## Polar metabolites detected in human THLE-2 liver epithelial cells by targeted LC-MS/MS

THLE-2 is a human liver epithelial cell line immortalized with SV40 large T antigen. The cells were left untreated, exposed to carbon tetrachloride (CCl4), or given CCl4 together with exosomes from human umbilical cord mesenchymal stem cells, and the conditions are pooled here. CCl4 is a classic hepatotoxin that cytochrome P450 enzymes turn into a reactive trichloromethyl radical, which damages membranes and triggers oxidative stress. This list comes from a targeted panel of polar metabolites.

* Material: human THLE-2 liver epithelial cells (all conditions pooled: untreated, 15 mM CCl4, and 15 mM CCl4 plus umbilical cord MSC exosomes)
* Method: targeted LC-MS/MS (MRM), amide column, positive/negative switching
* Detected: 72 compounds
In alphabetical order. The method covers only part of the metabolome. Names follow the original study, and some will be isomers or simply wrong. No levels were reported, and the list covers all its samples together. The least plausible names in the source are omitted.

* 1-Methylguanosine
* 2-Aminoadipic acid
* 2-Methylguanosine
* 5-Methylcytidine
* Adenine
* ADP
* Alanine
* AMP
* Arginine
* Argininosuccinic acid
* Asparagine
* Aspartic acid
* ATP
* Betaine
* CAR 2:0
* Carbamoylaspartic acid
* Carnitine
* Choline
* Citrulline
* CMP
* Creatine
* Creatinine
* Cystathionine
* Cysteine-glutathione disulfide
* Cystine
* Cytidine
* dCMP
* Deoxycytidine
* Deoxyguanosine
* Deoxyuridine
* Dihydroxyacetone phosphate
* Dimethylglycine
* dUMP
* Ethanolamine
* FMN
* Glucose 6-phosphate
* Glutamic acid
* Glutamine
* Glutathione disulfide
* Glycerol 3-phosphate
* Glycerophosphocholine
* Glycine
* GMP
* Guanidoacetic acid
* Guanosine
* IMP
* LPC 18:0
* Lysine
* Methionine sulfoxide
* N-Acetylneuraminic acid
* N6-Acetyllysine
* NAD+
* NADP+
* Ornithine
* Phosphoethanolamine
* Proline
* Pseudouridine
* S-Adenosylmethionine
* Sarcosine
* Sedoheptulose 7-phosphate
* Serine
* Taurine
* Thiamine
* Thiamine monophosphate
* Thiamine pyrophosphate
* Threonine
* UMP
* Uracil
* Urea
* Uridine
* Valine
* Xylulose 5-phosphate

The list includes urea cycle and related intermediates (ornithine, citrulline, argininosuccinic acid, urea) and creatine synthesis intermediates (guanidoacetic acid, creatine). It also covers nucleotides and energy cofactors (ATP, ADP, AMP, NAD+, NADP+, FMN), thiamine with its monophosphate and pyrophosphate, and glutathione disulfide. Because the treatments are pooled, this is a catalogue of what was detected, not a comparison.